## SM 18:1;O2/20:0

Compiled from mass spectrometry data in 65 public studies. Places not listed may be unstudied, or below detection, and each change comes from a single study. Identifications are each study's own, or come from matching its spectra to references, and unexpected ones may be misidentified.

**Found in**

  blood serum (Homo sapiens)	8 studies
  liver (Mus musculus)	7 studies
  blood plasma (Homo sapiens)	4 studies
  blood serum (Mus musculus)	4 studies
  blood serum (Rattus norvegicus)	3 studies
  CHO-K1 GS cells (Cricetulus griseus)	1 study
  CHO-K1 cells (Cricetulus griseus)	1 study
  CHO-S cells (Cricetulus griseus)	1 study
  CHO DG44 cells (Cricetulus griseus)	1 study
  CHO-DXB11 cells (Cricetulus griseus)	1 study
  epidermis (Epinephelus fuscoguttatus x Epinephelus lanceolatus)	1 study
  blood serum (Gallus gallus)	1 study
  liver (Homo sapiens)	1 study
  NCI-H2452 cells (Homo sapiens)	1 study
  iPSC-derived brain organoids (Homo sapiens)	1 study
  HEC-1-B cells (Homo sapiens)	1 study
  breast milk (Homo sapiens)	1 study
  tear fluid (Homo sapiens)	1 study
  cortical organoids (Homo sapiens)	1 study
  saliva (Homo sapiens)	1 study
  urine (Homo sapiens)	1 study
  blood plasma (Homo sapiens with Trypanosoma brucei)	1 study
  oropharynx (Homo sapiens)	1 study
  uterine fluid (Homo sapiens)	1 study
  meningioma (Homo sapiens)	1 study
  OVCAR-8 cells (Homo sapiens)	1 study
  follicular fluid (Homo sapiens)	1 study
  EO771 cells (Mus musculus)	1 study
  hematopoietic stem cells (Mus musculus)	1 study
  BV-2 cells (Mus musculus)	1 study
  skin wound (Mus musculus)	1 study
  skin (Mus musculus)	1 study
  colon (Mus musculus)	1 study
  MC3T3-E1 cells (Mus musculus)	1 study
  C2C12 cells (Mus musculus)	1 study
  hepatocytes (Mus musculus)	1 study
  gastrocnemius muscle (Mus musculus)	1 study
  brain (Mus musculus)	1 study
  kidney (Mus musculus)	1 study
  blood plasma (Mus musculus)	1 study
  eye (Mus musculus)	1 study
  testis (Mus musculus)	1 study
  bone marrow-derived megakaryocytes (Mus musculus)	1 study
  cerebral cortex (Mus musculus)	1 study
  macrophages (Mus musculus)	1 study
  retina (Mus musculus)	1 study
  left ventricle (Papio anubis)	1 study
  liver (Rattus norvegicus)	1 study
  colon (Rattus norvegicus)	1 study
  blood plasma (Rattus norvegicus)	1 study
  blood serum (Sus scrofa)	1 study
  abdominal subcutaneous adipose tissue (Sus scrofa)	1 study
  perivascular adipose tissue (Sus scrofa)	1 study
  bone marrow adipose tissue (Sus scrofa)	1 study
  mesenteric adipose tissue (Sus scrofa)	1 study
  epicardial adipose tissue (Sus scrofa)	1 study
  omental adipose tissue (Sus scrofa)	1 study
  subcutaneous adipose tissue (Sus scrofa)	1 study
  intermuscular adipose tissue (Sus scrofa)	1 study
  mammary adipose tissue (Sus scrofa)	1 study
  pericardial adipose tissue (Sus scrofa)	1 study
  perirenal adipose tissue (Sus scrofa)	1 study
  retroperitoneal adipose tissue (Sus scrofa)	1 study
  spleen-associated adipose tissue (Sus scrofa)	1 study
  liver (Sus scrofa)	1 study

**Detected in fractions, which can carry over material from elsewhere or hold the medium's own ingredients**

  Huh7 cells, Golgi apparatus (Homo sapiens)	1 study

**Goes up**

  day 3 vs day 1 of megakaryocyte differentiation [megakaryocytes differentiated in culture with thrombopoietin from bone marrow cells of adult C57BL/6J mice]: 3.4-fold (n=3)
  day 7 vs day 1 of megakaryocyte differentiation [megakaryocytes differentiated in culture with thrombopoietin from bone marrow cells of adult C57BL/6J mice]: 3.6-fold (n=3)
  tetracycline vs saline [liver of male ICR mice]: 2-fold (n=7)
  high-fat diet vs control diet [liver of mice]: 2.8-fold (n=3)

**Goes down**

  SGMS1 knockout vs wild type [Golgi fractions isolated from human Huh7 hepatoma cells]: 7.4-fold (n=5)